# Arginine (entries 1 to 256 of 768)

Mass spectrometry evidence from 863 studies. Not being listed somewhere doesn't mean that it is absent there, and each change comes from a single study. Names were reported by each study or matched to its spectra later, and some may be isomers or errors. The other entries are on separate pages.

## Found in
blood serum (Homo sapiens)	50 studies
feces (Mus musculus)	50 studies
blood plasma (Homo sapiens)	47 studies
blood serum (Mus musculus)	43 studies
feces (Homo sapiens)	37 studies
liver (Mus musculus)	21 studies
blood plasma (Mus musculus)	17 studies
blood serum (Rattus norvegicus)	16 studies
cecal contents (Mus musculus)	11 studies
heart (Mus musculus)	10 studies
brain (Mus musculus)	9 studies
colon contents (Mus musculus)	9 studies
cecal contents (Gallus gallus)	7 studies
blood (Homo sapiens)	7 studies
urine (Homo sapiens)	7 studies
rumen fluid (Bos taurus)	6 studies
hippocampus (Mus musculus)	6 studies
colon (Mus musculus)	6 studies
blood plasma (Bos taurus)	5 studies
blood serum (Bos taurus)	5 studies
saliva (Homo sapiens)	5 studies
cultured cells (Saccharomyces cerevisiae)	5 studies
cultured cells (Staphylococcus aureus)	5 studies
leaf (Arabidopsis thaliana)	4 studies
milk (Bos taurus)	4 studies
head (Drosophila melanogaster)	4 studies
cultured cells (Escherichia coli)	4 studies
bone marrow-derived macrophages (Mus musculus)	4 studies
blood serum (Ovis aries)	4 studies
blood plasma (Rattus norvegicus)	4 studies
cultured cells (Salmonella enterica)	4 studies
blood serum (Sus scrofa)	4 studies
leaf (Arabidopsis thaliana with Pseudomonas syringae)	3 studies
mycelium (Aspergillus fumigatus)	3 studies
HEK293 cells (Homo sapiens)	3 studies
HepG2 cells (Homo sapiens)	3 studies
MDA-MB-231 cells (Homo sapiens)	3 studies
red blood cells (Homo sapiens)	3 studies
cerebral cortex (Mus musculus)	3 studies
RAW264.7 cells (Mus musculus)	3 studies
intestinal contents (Mus musculus)	3 studies
gastrocnemius muscle (Mus musculus)	3 studies
longissimus dorsi muscle (Ovis aries)	3 studies
cecal contents (Rattus norvegicus)	3 studies
liver (Rattus norvegicus)	3 studies
cultured cells (Schizosaccharomyces pombe)	3 studies
fruit (Solanum lycopersicum)	3 studies
blood plasma (Sus scrofa)	3 studies
cultured cells (Thalassiosira pseudonana)	3 studies
wine (Vitis vinifera)	3 studies
shoot (Arabidopsis thaliana)	2 studies
cultured cells (Bacillus siamensis)	2 studies
rectal contents (Bos taurus)	2 studies
seed (Chenopodium quinoa)	2 studies
intestinal contents (Cyprinus carpio)	2 studies
liver (Eleutheronema tetradactylum)	2 studies
blood serum (Gallus gallus)	2 studies
root (Glycine max)	2 studies
nasal lavage fluid (Homo sapiens)	2 studies
seminal plasma (Homo sapiens)	2 studies
U2OS cells (Homo sapiens)	2 studies
A549 cells (Homo sapiens)	2 studies
dried blood spot (Homo sapiens)	2 studies
AGS cells (Homo sapiens)	2 studies
cerebrospinal fluid (Homo sapiens)	2 studies
synovial fluid (Homo sapiens)	2 studies
sputum (Homo sapiens)	2 studies
breast milk (Homo sapiens)	2 studies
THP-1 cells (Homo sapiens)	2 studies
cultured cells (Klebsiella pneumoniae)	2 studies
intestinal contents (Larimichthys crocea)	2 studies
promastigotes (Leishmania donovani)	2 studies
blood plasma (Macaca mulatta with Plasmodium knowlesi)	2 studies
lung (Mus musculus)	2 studies
hematopoietic stem cells (Mus musculus)	2 studies
placenta (Mus musculus)	2 studies
stomach (Mus musculus)	2 studies
tumor-associated macrophages (Mus musculus)	2 studies
hepatocellular carcinoma (Mus musculus)	2 studies
skeletal muscle (Mus musculus)	2 studies
liver tumor (Mus musculus)	2 studies
quadriceps muscle (Mus musculus)	2 studies
liver (Oncorhynchus mykiss)	2 studies
grain (Oryza sativa)	2 studies
blood plasma (Ovis aries)	2 studies
cultured cells (Prochlorococcus marinus)	2 studies
feces (Rattus norvegicus)	2 studies
cultured cells (Streptococcus pneumoniae)	2 studies
heart (Sus scrofa)	2 studies
biceps femoris muscle (Sus scrofa)	2 studies
leaf (Triticum aestivum)	2 studies
bloodstream form (Trypanosoma brucei)	2 studies
leaf (Vitis vinifera)	2 studies
whey (Acetobacter fabarum with Lactococcus lactis with Bos taurus)	1 study
whey (Acetobacter ghanensis with Lactococcus lactis with Bos taurus)	1 study
cultured cells (Acidithiobacillus ferrooxidans)	1 study
salivary gland (Aedes aegypti)	1 study
skin (Ahaetulla prasina)	1 study
cultured cells (Alexandrium pacificum)	1 study
leaf (Amaranthus caudatus)	1 study
seed (Amaranthus caudatus)	1 study
leaf (Amaranthus cruentus)	1 study
seed (Amaranthus cruentus)	1 study
leaf (Amaranthus hypochondriacus)	1 study
seed (Amaranthus hypochondriacus)	1 study
jejunal contents (Anas platyrhynchos)	1 study
larva (Anisakis simplex)	1 study
embryo (Anopheles gambiae)	1 study
hemolymph (Apis mellifera)	1 study
liver (Aquarana catesbeiana)	1 study
leaf (Arabidopsis lyrata)	1 study
leaf (Arabidopsis thaliana with Botrytis cinerea)	1 study
whole plant (Arabidopsis thaliana)	1 study
root (Arabidopsis thaliana)	1 study
seedling (Arabidopsis thaliana)	1 study
cell suspension culture (Arabidopsis thaliana)	1 study
aerial parts (Arabidopsis thaliana)	1 study
leaf (Arachis hypogaea)	1 study
fine root (Arrhenatherum elatius)	1 study
fruiting body (Auricularia heimuer)	1 study
grain (Avena sativa)	1 study
taproot (Beta vulgaris)	1 study
brain (Bombus terrestris)	1 study
hemolymph (Bombus terrestris)	1 study
midgut (Bombyx mori)	1 study
whole organism (Bombyx mori)	1 study
Malpighian tubules (Bombyx mori)	1 study
whole larva (Bombyx mori)	1 study
rumen fluid (Bos grunniens)	1 study
liver (Bos grunniens)	1 study
milk (Bos grunniens)	1 study
jejunum (Bos grunniens)	1 study
jejunum (Bos grunniens with Escherichia coli)	1 study
jejunum (Bos grunniens with Escherichia coli with Pediococcus pentosaceus)	1 study
liver (Bos taurus)	1 study
rumen epithelium (Bos taurus)	1 study
feces (Bos taurus)	1 study
jejunal contents (Bos taurus)	1 study
colostrum (Bos taurus)	1 study
mammary epithelial cells (Bos taurus)	1 study
mesophyll cells (Brassica napus)	1 study
guard cells (Brassica napus)	1 study
shoot (Brassica napus)	1 study
root (Brassica rapa)	1 study
fine root (Bromus erectus)	1 study
milk (Bubalus bubalis)	1 study
L4/young adult (Caenorhabditis elegans)	1 study
young adult (Caenorhabditis elegans)	1 study
copepodite (Calanus helgolandicus with Calanus finmarchicus)	1 study
leaf (Camelina sativa)	1 study
leaf (Camellia sinensis)	1 study
tea infusion (Camellia sinensis)	1 study
milk (Camelus bactrianus)	1 study
cultured cells (Candida albicans)	1 study
cultured cells (Candida glabrata)	1 study
cultured cells (Candidatus Fonsibacter ubiquis)	1 study
ovary (Canis lupus familiaris)	1 study
blood serum (Canis lupus familiaris)	1 study
inflorescence (Cannabis sativa)	1 study
blood plasma (Capra hircus)	1 study
rectal contents (Capra hircus)	1 study
blood serum (Capra hircus)	1 study
milk (Capra hircus)	1 study
feces (Capra hircus)	1 study
ovary (Capra hircus)	1 study
uterus (Capra hircus)	1 study
pericarp (Capsicum annuum)	1 study
seed (Capsicum annuum)	1 study
placenta (Capsicum annuum)	1 study
fruit stalk (Capsicum annuum)	1 study
shoot apical meristem (Carica papaya)	1 study
antler tip mesenchyme (Cervus nippon)	1 study
cultured cells (Chaetoceros affinis)	1 study
seed (Chenopodium album)	1 study
seed (Chenopodium formosanum)	1 study
leaf (Chimonobambusa quadrangularis)	1 study
cultured cells (Chlamydomonas reinhardtii)	1 study
cultured cells (Chlorella)	1 study
cultured cells (Chlorella sp.)	1 study
Vero cells (Chlorocebus aethiops)	1 study
cultured cells (Chromochloris zofingiensis)	1 study
fruit pith (Citrus reticulata)	1 study
pistil (Clematis)	1 study
cultured cells (Corynebacterium glutamicum)	1 study
cultured cells (Coscinodiscus radiatus)	1 study
cultured cells (Coscinodiscus radiatus with Marinobacter sp. CS1)	1 study
cultured cells (Coscinodiscus radiatus with Mameliella sp. CS4)	1 study
sperm (Crassostrea gigas)	1 study
oocytes (Crassostrea gigas)	1 study
CHO cells (Cricetulus griseus)	1 study
needle (Cryptomeria fortunei)	1 study
hypocotyl (Cucurbita moschata)	1 study
root (Cucurbita pepo)	1 study
hindgut (Cyprinus carpio)	1 study
hindgut (Cyprinus carpio with Aeromonas hydrophila)	1 study
larva (Danio rerio)	1 study
intestine (Danio rerio)	1 study
bulbil (Dioscorea polystachya)	1 study
whole body (Drosophila melanogaster)	1 study
hemolymph (Drosophila melanogaster)	1 study
muscle (Drosophila melanogaster)	1 study
gut (Eisenia fetida)	1 study
brain (Eleutheronema tetradactylum)	1 study
intestine (Eleutheronema tetradactylum)	1 study
epidermis (Epinephelus fuscoguttatus x Epinephelus lanceolatus)	1 study
milk (Equus asinus)	1 study
milk (Equus caballus)	1 study
floral nectar (Eriobotrya japonica)	1 study
honey (Eriobotrya japonica)	1 study
hepatopancreas (Eriocheir sinensis)	1 study
cultured cells (Euglena gracilis)	1 study
blood serum (Felis catus)	1 study
feces (Felis catus)	1 study
fine root (Festuca rubra)	1 study
cultured cells (Fistulifera pelliculosa)	1 study
root (Fragaria x ananassa)	1 study
fruit (Fragaria x ananassa)	1 study
fruit (Fragaria × ananassa)	1 study
fine root (Galium mollugo)	1 study
lung (Gallus gallus)	1 study
lung (Gallus gallus with Avian orthoavulavirus 1)	1 study
blood plasma (Gallus gallus)	1 study
blood plasma (Gallus gallus with Mycoplasma synoviae)	1 study
intestinal contents (Gallus gallus)	1 study
breast muscle (Gallus gallus)	1 study
cecum (Gallus gallus)	1 study
jejunal contents (Gallus gallus)	1 study
feces (Gallus gallus)	1 study
subcutaneous adipose tissue (Gallus gallus domesticus)	1 study
tuber (Gastrodia elata with Heyndrickxia coagulans)	1 study
leaf (Geranium pratense)	1 study
fine root (Geranium pratense)	1 study
trophozoites (Giardia duodenalis)	1 study
trophozoites (Giardia duodenalis with Giardia lamblia virus)	1 study
leaf (Ginkgo biloba)	1 study
mycelium (Glomerella cingulata)	1 study
fermented soybean (Glycine max)	1 study
leaf (Glycine max)	1 study
cultured cells (Hannaella zeae)	1 study
erythroblasts (Homo sapiens)	1 study
SiHa cells (Homo sapiens)	1 study
nasal cavity (Homo sapiens)	1 study
liver (Homo sapiens)	1 study
HONE-1 cells (Homo sapiens)	1 study
HL-60 cells (Homo sapiens)	1 study
T47D cells (Homo sapiens)	1 study
MT-4 cells (Homo sapiens)	1 study
HAP1 cells (Homo sapiens)	1 study
colorectal tumor (Homo sapiens)	1 study
carotid atherosclerotic plaque (Homo sapiens)	1 study
granulosa cells (Homo sapiens)	1 study
NCI-H2452 cells (Homo sapiens)	1 study
bronchoalveolar lavage fluid (Homo sapiens with Mycoplasma pneumoniae)	1 study
vaginal secretion (Homo sapiens)	1 study
iPSC-derived neural cells (Homo sapiens)	1 study
vagina (Homo sapiens)	1 study